== Fasting plasma metabolome of adults on an unprocessed-food diet in an inpatient feeding trial (rows 1–373 of 747) ==

Adults in a randomized crossover feeding trial ate, as much as they liked, a diet with no energy from ultra-processed food (Nova classification) for two weeks while admitted to a clinical research centre. Fasting blood plasma taken at the end of the phase was profiled by untargeted liquid chromatography–tandem mass spectrometry.

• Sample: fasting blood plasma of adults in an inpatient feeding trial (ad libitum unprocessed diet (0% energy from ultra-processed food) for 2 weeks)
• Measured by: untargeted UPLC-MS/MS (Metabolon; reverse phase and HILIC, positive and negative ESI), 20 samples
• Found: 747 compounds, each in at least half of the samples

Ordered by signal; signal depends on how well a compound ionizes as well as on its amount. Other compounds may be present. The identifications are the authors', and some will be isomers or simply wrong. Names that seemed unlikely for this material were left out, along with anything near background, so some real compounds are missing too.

Oleic acid or Vaccenic acid; Palmitic acid; Linoleic acid; Glucose; Glutamine; Stearic acid; Proline; Leucine; PC 16:0_18:2; Isoleucine; PC 18:0_18:2 (tentative); Valine; Lysine.
Phenylalanine; PC 16:0_20:4; Arginine; PC 16:0_18:1; Citric acid; PC 18:0_20:4; Carnitine; SM 18:1;O2/24:1 or SM 18:2;O2/24:0 (tentative); LPC 16:0; Betaine; Creatinine; SM 34:1;O2; Threonine.
Tryptophan; Creatine; PC 16:0_22:6; PC 16:0_20:3 (tentative); Lactic acid; Palmitoleic acid; Alanine; LPC 18:2; Methionine; SM 42:3;O2 (tentative); SM 18:1;O2/22:0 (tentative); Threonic acid; LPC 18:0.
Glutamic acid; Tyrosine; FA 18:3; Ornithine; Arachidonic acid; Myristic acid; PC 18:0_18:1; SM 18:1;O2/22:1 or SM 18:2;O2/22:0 or SM 16:1;O2/24:1 (tentative); Cholesterol; LPC 18:1; Phosphate; Asparagine; SM 18:1;O2/24:0.
Pipecolic acid; p-Cresol sulfate; Urea; PC 18:2_18:2; CAR 2:0; alpha-Tocopherol; SM 18:2;O2/16:0 or SM 18:1;O2/16:1 (tentative); Serine; 2-Hydroxy-3-methylbutyric acid; SM 18:1;O2/23:0 (tentative); SM 38:1;O2 (tentative); PC 18:0_22:6; Citrulline.
2-Hydroxybutyric acid or 2-Hydroxyisobutyric acid; Stachydrine; Erythronic acid (tentative); SM 41:2;O2 (tentative); SM 18:1;O2/18:0; PE P-18:0/20:4 (tentative); Uric acid; LPC 20:4 (tentative); PC 18:2_20:4 (tentative); 2-Aminobutyric acid; 3-Hydroxybutyric acid; Choline; SM 18:1;O2/14:0 or SM 16:1;O2/16:0 (tentative).
PC P-16:0/18:2 (tentative); Dehydroepiandrosterone sulfate; Bilirubin; Glycine; 1,5-Anhydroglucitol; Glycerophosphocholine; Docosahexaenoic acid; Phenol sulfate; 2-Oxoglutaric acid; Taurine; SM 18:0;O2/16:0 (tentative); PC P-16:0/20:4 (tentative); SM 33:1;O2 (tentative).
Glyceric acid; SM 39:1;O2 (tentative); PC 16:0_16:0; SM 18:1;O2/18:1 or SM 18:2;O2/18:0; Heptadecanoic acid; PI 18:0_20:4; FA 20:3; Ketoleucine; trans-4-Hydroxyproline; Histidine; FA 20:1; Pentadecanoic acid; DG 18:1_18:2.
PE 18:0_20:4; 2,3-Dihydroxybutyric acid; Malonic acid; N6-Methyllysine; Succinic acid; PE P-16:0/20:4 (tentative); FA 20:2; Aconitic acid; PC 18:1_22:6 (tentative); FA 22:4; SM 35:1;O2; FA 17:1; FA 22:5.
Lauric acid; Catechol sulfate; 3-Methyl-2-oxovaleric acid; Sulfate (tentative); Cysteinylglycine disulfide (tentative); Indoxyl sulfate; SM 38:2;O2 (tentative); FA 14:1; PC P-16:0/18:1 (tentative); Hippuric acid; S-Methylcysteine sulfoxide; SM 18:2;O2/24:2 (tentative); PC 16:0_16:1 (tentative).
3-Hydroxyisobutyric acid; Uridine; gamma-Glu-Gln; ADMA or SDMA; 4-Methylcatechol sulfate; PE P-18:0/18:2 (tentative); gamma-Tocopherol or beta-Tocopherol; Mannose; Homoarginine; 2-Hydroxypalmitic acid; Pyruvic acid; Piperine; DG 18:2_18:2 (tentative).
PC P-16:0/16:0 (tentative); PE 18:0_18:2 (tentative); N-Acetylaspartic acid; CMPF; Phenylacetylglutamine; Sarcosine; LacCer 18:1;O2/16:0; Androstenediol disulfate; Gluconic acid; PC 16:0_18:0; Androsterone sulfate; Dimethylglycine; N,N,N-Trimethyl-alanylproline betaine.
Deoxycarnitine; LPC 16:0 (tentative); SM 37:1;O2 (tentative); LPC 16:1 (tentative); SM 40:3;O2 (tentative); 5-Aminovaleric acid betaine; myo-Inositol; N6,N6,N6-Trimethyllysine; MG 18:1; Trigonelline; N-Acetylalanine; HexCer 18:1;O2/16:0; N-Methylproline.
Thymol sulfate; Trimethylamine N-oxide; Arachidic acid; SM 36:0;O2 (tentative); Ethylmalonic acid; Arabonic acid or Xylonic acid; PI 18:0_18:2; Glycochenodeoxycholic acid; FA 19:1; EPA; Malic acid; DG 18:2_20:4 (tentative); Fructoselysine.
3-Hydroxy-3-methylglutaric acid; Pyroglutamic acid; CAR 3:0; PE 16:0_20:4 (tentative); Thioproline; Pregnenediol sulfate (tentative); SM 18:2;O2/23:1 (tentative); DG 18:1_18:1 (tentative); Mannonic acid (tentative); Cer 18:1;O2/16:0; 2-Hydroxystearic acid; Kynurenine; CAR 18:1.
3-Methyl-2-oxobutanoic acid; 4-Allylphenol sulfate; MG 18:2; MG 16:0; CAR 10:0; LPI 20:4 (tentative); PC 18:2_18:3 (tentative); LPE 20:4 (tentative); LPC P-16:0 (tentative); Pro-Hyp; Aspartic acid; Lyxonic acid; DG 18:1_20:4 (tentative).
Carotene diol; Cer 42:3;O2 (tentative); SM 18:2;O2/18:1 (tentative); N6,N6-Dimethyllysine; Cysteine; Capric acid; LPE 18:2 (tentative); N-Acetylserine; Epiandrosterone sulfate; Guanidoacetic acid; 4-Hydroxyphenyllactic acid; Sulfolithocholylglycine (tentative); 3-Methylhistidine.
SM 39:2;O2 (tentative); CAR 10:1; PE 16:0_22:6 (tentative); Pseudouridine; PC 14:0_20:4 (tentative); Allantoin; FA 16:2; DG 16:0_18:2 (tentative); Ascorbic acid 3-sulfate (tentative); Retinol; Indolelactic acid; Ribonic acid; N1-Methyl-2-pyridone-5-carboxamide.
LPE 18:0; SM 18:0;O2/22:0 (tentative); Methylmalonic acid; PE 18:1_20:4 (tentative); CAR 4:0; CAR 16:0; FA 14:2 (tentative); cis-3,4-Methyleneheptanoylcarnitine; CAR 18:2 (tentative); 3-Aminoisobutyric acid; beta-Alanine; FA 10:1 (tentative); Glycodeoxycholic acid.
Fructose; CAR 8:0; LPI 18:0; Oxalic acid; FA 12:1; Androstenediol monosulfate; Indole-3-propionic acid; PE 18:0_22:6 (tentative); SM 43:1;O2 (tentative); PE P-18:0/18:1; Hydroxy-CMPF (tentative); Salicylic acid; Octadecenedioic acid.
Biliverdin; Hypaphorine; 2-Oxobutanoic acid; Glycocholenic acid sulfate (tentative); LPE 18:1; Caprylic acid; Gulonic acid (tentative); PE P-16:0/18:2 (tentative); Cystine; 2-Oxoglutaramic acid (tentative); Phosphocholine; PE P-16:0/18:1 (tentative); N1-Methyl-4-pyridone-3-carboxamide.
PE 18:0_18:1; SM 38:0;O2 (tentative); 16alpha-Hydroxy-DHEA 3-sulfate; SM 32:2;O2 (tentative); Pregnenetriol sulfate (tentative); PE 16:0_18:2; Cer 38:1;O2 (tentative); FA 12:1 (tentative); N,N-Dimethylalanine; beta-Cryptoxanthin; Xanthine; PE 18:1_18:2 (tentative); PE 16:0_18:1.
CAR 14:1 (tentative); Glucuronic acid; PS 18:0_18:1; Pregnenetriol disulfate (tentative); Methionine sulfoxide; Cer 18:1;O2/18:0 (tentative); LPI 18:2 (tentative); Cer 18:2;O2/22:0 (tentative); LPE 16:0; 2,6-Dihydroxybenzoic acid; Acetylglycine; Nonanoic acid; Ascorbic acid 2-sulfate.
Cholesterol sulfate; 3-Hydroxyhexanoic acid; FA 22:1; 3-Hydroxy-2-ethylpropionic acid; PC 14:0_16:0; Glycocholic acid; Methyl 4-hydroxybenzoate sulfate; LacCer 18:1;O2/24:1 (tentative); Nonadecanoic acid; LPC 18:3 (tentative); Glycerophosphoethanolamine; PI 16:0_20:4 (tentative); gamma-Glu-Gly.
Guaiacol sulfate; Quinolinic acid; 3,4-Dihydroxybutyric acid; Phosphoethanolamine; DG 18:2_18:3 (tentative); 3-Methoxycatechol sulfate; 7alpha-Hydroxy-3-oxo-4-cholestenoic acid; Bilirubin (tentative); Perfluorooctanesulfonic acid; SM 18:0;O2/14:0 (tentative); Pantothenic acid; Pentonic acid (tentative); Fumaric acid.
SM 18:1;O2/16:0;O (tentative); LPE P-18:0 (tentative); Stearidonic acid; 1,2,3-Benzenetriol sulfate; CAR 12:1; Indole-3-acetic acid; PC P-16:0/16:1 (tentative); 2-O-Methylascorbic acid; CAR 12:0; Imidazolelactic acid; DG 18:2_22:6 (tentative); PI 18:0_18:1 (tentative); Taurolithocholic acid 3-sulfate.
Ergothioneine; 4-Allylpyrocatechol sulfate; LPI 18:1; Erythritol; S-Sulfocysteine; CAR 5:0; N-Acetylthreonine; Dihydrouridine; Phytanic acid; Maleic acid; S1P; 5alpha-Androstane-3beta,17beta-diol disulfate; 13-HODE or 9-HODE.
N-Acetylisoputreanine; Nicotinamide; PS 18:0_20:4; 4-Pyridoxic acid; 2-Hydroxydecanoic acid; HexCer 18:2;O2/22:0 (tentative); Mannitol or Sorbitol; Methylsuccinic acid; Taurocholenate sulfate (tentative); N,N-Dimethyl-Pro-Pro; SM 38:3;O2 (tentative); Pi-Methylimidazoleacetic acid; Urocanic acid.
Octadecadienedioic acid (tentative); Acetoacetic acid; Pregnenolone sulfate; CAR 18:0; Glycodeoxycholic acid 3-sulfate; PI 16:0_18:1 (tentative); 3-Hydroxydecanoic acid; gamma-Glu-Lys; 2,3-Dihydroxy-5-methylthio-4-pentenoic acid (tentative).

Free fatty acids (oleic, palmitic, linoleic), glucose, glutamine and essential amino acids rank highest, together with abundant phosphatidylcholines, lysophosphatidylcholines and sphingomyelins, as expected for plasma. Diet-derived compounds such as stachydrine and a range of phenolic sulfates appear further down.